# Terpene changes from veraison to harvest ripeness in Xiangfei table grape berries (Vitis vinifera)

Berries of the strongly Muscat-flavoured table grape Xiangfei were compared at harvest ripeness (EL38) and at the onset of colouring and softening (EL35). Monoterpenes that give Muscat aroma were measured in berry juice by headspace solid-phase microextraction GC-MS. Free volatiles and glycoside-bound forms are pooled.

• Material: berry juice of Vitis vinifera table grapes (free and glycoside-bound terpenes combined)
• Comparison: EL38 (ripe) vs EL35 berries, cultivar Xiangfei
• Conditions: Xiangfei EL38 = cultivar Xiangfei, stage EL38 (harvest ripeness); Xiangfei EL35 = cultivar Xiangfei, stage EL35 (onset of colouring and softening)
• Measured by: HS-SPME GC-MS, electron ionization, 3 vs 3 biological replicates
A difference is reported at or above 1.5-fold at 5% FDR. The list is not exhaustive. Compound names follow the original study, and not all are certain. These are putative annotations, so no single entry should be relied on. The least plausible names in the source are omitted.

Of 23 compounds compared, 17 were higher and none lower in “Xiangfei EL38” than in “Xiangfei EL35”.

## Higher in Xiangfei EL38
{"name": "(E,Z)-Allo-ocimene", "fold_change": "33×"}
{"name": "Allo-ocimene", "fold_change": "22×"}
{"name": "Terpinen-4-ol", "fold_change": "18×"}
{"name": "Linalool", "fold_change": "16×"}
{"name": "cis-beta-Ocimene", "fold_change": "16×"}
{"name": "Terpinolene", "fold_change": "15×"}
{"name": "alpha-Terpineol", "fold_change": "14×"}
{"name": "Myrcene", "fold_change": "13×"}
{"name": "Limonene", "fold_change": "9×"}
{"name": "Phellandrene", "fold_change": "6.4×"}
{"name": "Linalool oxide (pyranoid)", "fold_change": "4.2×"}
{"name": "Geraniol", "fold_change": "4.1×"}
{"name": "Nerol", "fold_change": "3.5×"}
{"name": "cis-Citral", "fold_change": "2.8×"}
{"name": "cis-Isogeraniol", "fold_change": "2.7×"}
{"name": "Nerol oxide", "fold_change": "2.2×"}

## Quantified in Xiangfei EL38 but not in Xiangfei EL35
{"compound": "trans-beta-Ocimene", "replicates_detected": "3/3"}

Terpenes rose, led by allo-ocimenes, terpinen-4-ol, linalool and cis-beta-ocimene, each over 15-fold. Geraniol and nerol rose about 3.5- to 4-fold. trans-beta-Ocimene was not detected at EL35.